Title: Polar metabolites in Escherichia coli clinical isolate B36 after transfer to RPMI 1640 medium

This clinical bloodstream isolate of Escherichia coli was grown overnight in rich LB broth, pelleted and resuspended in RPMI 1640, a defined tissue-culture medium, for a short incubation at 37 °C. Cells were then chilled in cold PBS, washed and extracted with cold methanol–water by freeze–thaw lysis. Polar metabolites were measured by hydrophilic-interaction LC–MS in negative ion mode and identified against authentic standards.

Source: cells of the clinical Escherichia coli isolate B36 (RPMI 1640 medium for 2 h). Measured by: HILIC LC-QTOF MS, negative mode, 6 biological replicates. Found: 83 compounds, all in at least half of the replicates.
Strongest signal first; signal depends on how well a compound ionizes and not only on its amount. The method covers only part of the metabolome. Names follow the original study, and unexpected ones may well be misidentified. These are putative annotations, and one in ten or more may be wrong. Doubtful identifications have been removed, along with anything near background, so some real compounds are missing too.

Succinic acid; Glutamic acid; Malic acid; Xanthine; Pantothenic acid; 3-Phosphoglyceric acid; Glutathione disulfide; Valine; AMP; NADH; Pyroglutamic acid; Isoleucine; Hypoxanthine; Adenine; Fumaric acid; Adenosine; N-Acetylglutamic acid; Tyrosine; GABA; Palmitic acid; Trehalose; UMP; UDP-glucose; CMP; Glucose 6-phosphate; Phenylalanine; ADP; Phosphoenolpyruvic acid; Alanine; Uridine.
Leucine; Orotic acid; Glyceric acid; UDP; Thymine; UDP-galactose; 2-Methylcitric acid; Glucose; Aspartic acid; UDP-N-acetylglucosamine; Coenzyme A; Acetyl-CoA; cAMP; Cytidine; Glutathione; Methionine; Fructose; ATP; GMP; Inosine; Glucose 1-phosphate; 2-Oxoglutaric acid; Vaccenic acid; dAMP; Proline; Thiamine pyrophosphate; 2-Isopropylmalic acid; Uracil; Threonine; NADPH.
Lauric acid; dCMP; Myristic acid; Citric acid; FAD; Homoserine; Nicotinic acid; Guanosine; Ribose; 4-Hydroxyphenylpyruvic acid; Histidine; Tryptophan; S-Adenosylhomocysteine; 5'-Methylthioadenosine; 3-Methyl-2-oxovaleric acid; Isocitric acid; Guanine; Dihydroxyacetone phosphate; Deoxycytidine; Glycerol; Glycerol 3-phosphate; Arginine; beta-Alanine.

Central carbon intermediates lead the list: succinic, malic and 3-phosphoglyceric acids sit near the top alongside glutamic acid, the dominant free amino acid of E. coli. AMP, NADH and glutathione disulfide also rank highly. Signal in negative-mode electrospray depends strongly on how well each compound ionizes, so the order reflects detectability as well as amount.